## Small-molecule content of untreated Microcystis aeruginosa cultures (negative-mode LC-MS)

Laboratory cultures of the bloom-forming cyanobacterium Microcystis aeruginosa were kept for 48 hours without additions as the control for a study of aerobic methane production by phytoplankton. Cells were pelleted, washed, disrupted, and the soluble supernatant was dried and extracted with methanol–water for untargeted reversed-phase LC-MS in negative ion mode.

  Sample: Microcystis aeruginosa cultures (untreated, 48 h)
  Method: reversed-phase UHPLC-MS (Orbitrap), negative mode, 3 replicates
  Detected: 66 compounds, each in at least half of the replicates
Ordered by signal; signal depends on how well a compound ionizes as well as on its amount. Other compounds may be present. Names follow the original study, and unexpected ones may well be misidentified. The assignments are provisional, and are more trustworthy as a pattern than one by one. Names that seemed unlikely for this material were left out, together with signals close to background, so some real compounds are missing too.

| rank | metabolite |
| --- | --- |
| 1 | Microcystin LR |
| 2 | Glutathione disulfide |
| 3 | AMP |
| 4 | MGDG 16:0_18:3 |
| 5 | Biliverdin |
| 6 | UMP |
| 7 | N-Acetylglucosamine 6-phosphate |
| 8 | GDP-mannose |
| 9 | Glutamic acid |
| 10 | UDP-N-acetylmuramic acid |
| 11 | ADP |
| 12 | N-Acetylglutamic acid |
| 13 | Citric acid |
| 14 | FAD |
| 15 | FMN |
| 16 | Malic acid |
| 17 | Xanthine |
| 18 | Xanthosine 5'-monophosphate |
| 19 | UDP-N-Acetylmuramoyl-alanyl-glutamate |
| 20 | Uridine |
| 21 | Nicotinic acid |
| 22 | Ala-Val |
| 23 | CMP |
| 24 | Tryptophan |
| 25 | Pheophorbide A |
| 26 | Val-Leu |
| 27 | S-Adenosylhomocysteine |
| 28 | Pyrophosphate |
| 29 | Ala-Leu |
| 30 | dAMP |
| 31 | Glycerol 3-phosphate |
| 32 | Ser-Ile |
| 33 | Aspartic acid |
| 34 | Xanthosine |
| 35 | Val-Ile |
| 36 | Thr-Ile |
| 37 | Ser-Val |
| 38 | Inosine |
| 39 | cGMP |
| 40 | Thr-Leu |
| 41 | UDP-galactose |
| 42 | Guanosine |
| 43 | Asn-Ile |
| 44 | Thr-Val |
| 45 | Ser-Trp |
| 46 | dCMP |
| 47 | Val-Phe |
| 48 | Adenylosuccinic acid |
| 49 | Ala-Thr |
| 50 | Pro-Val |
| 51 | Ser-Met |
| 52 | Tyr-Pro |
| 53 | Chlorophyll a |
| 54 | Deoxycytidine |
| 55 | Phenylalanine |
| 56 | Pro-Phe |
| 57 | Ala-Phe |
| 58 | Asp-Glu |
| 59 | Arg-Ile |
| 60 | Thr-Phe |
| 61 | Val-Trp |
| 62 | Asn-Val |
| 63 | Thr-Met |
| 64 | Pantothenic acid |
| 65 | Aconitic acid |
| 66 | Riboflavin |

Microcystin-LR, the hepatotoxic cyclic peptide made by this species, leads the list, followed by glutathione disulfide and AMP. Cell-wall precursors such as UDP-N-acetylmuramic acid and its alanyl-glutamate derivative are also detected, as are chlorophyll a, its breakdown product pheophorbide a, and the bilin precursor biliverdin. Because the extract was taken from the soluble supernatant of disrupted cells, membrane-bound material such as chlorophyll is likely under-represented.